== Metabolites annotated in Tan sheep serum by negative-mode reverse-phase LC-MS ==

Blood serum was collected from young Tan sheep, a Chinese fat-tailed breed, in two groups of lambs aged three or six months. It was extracted with cold methanol and acetonitrile and analysed by untargeted reverse-phase liquid chromatography–mass spectrometry in negative ionisation mode. Annotations came from spectral library matching, and this page lists the compounds reported across all animals, without amounts.

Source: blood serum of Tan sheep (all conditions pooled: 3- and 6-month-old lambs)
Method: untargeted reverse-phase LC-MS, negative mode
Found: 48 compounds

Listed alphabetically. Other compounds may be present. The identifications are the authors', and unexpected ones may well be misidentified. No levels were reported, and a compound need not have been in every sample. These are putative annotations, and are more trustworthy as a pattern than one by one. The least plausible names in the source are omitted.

2-Hydroxy-3-methylbutyric acid
2-Hydroxybutyric acid
3-(3-Hydroxyphenyl)propionic acid sulfate
3-Ethylphenyl sulfate
3-Hydroxy-3-methylglutaric acid
3-Hydroxybutyric acid
9,10-DiHOME
9,10-EpOME
Acetylglycine
Adipic acid
Allantoin
Azelaic acid
Carnosine
Chenodeoxycholic acid
Cinnamoylglycine
Citric acid
Deoxyinosine
Desaminotyrosine
Dodecanedioic acid
Glucose
Glycodeoxycholic acid
Guaiacol sulfate
Hexadecanedioic acid
Hexanoylglycine
Hippuric acid
Indoxyl sulfate
Isobutyrylglycine
Isovalerylglycine
LPC 18:2
LPC 18:3
LPE 18:1
LPE 18:2
N-Acetylornithine
p-Cresol glucuronide
p-Cresol sulfate
Phenol sulfate
Phenylacetylglutamine
Pimelic acid
Pseudouridine
S1P d18:1
Sebacic acid
Suberic acid
Succinic acid
Threonic acid
Tiglylglycine
Tryptophan
Uric acid
Xanthosine

Many of the names are conjugates of aromatic compounds that gut microbes make from dietary plant material and amino acids, including hippuric acid, p-cresol sulfate, indoxyl sulfate, phenol sulfate and guaiacol sulfate. This is expected in a ruminant eating forage. Acylglycines, medium- and long-chain dicarboxylic acids and the ketone body 3-hydroxybutyric acid also recur. In ruminants, 3-hydroxybutyric acid largely comes from butyrate produced in the rumen.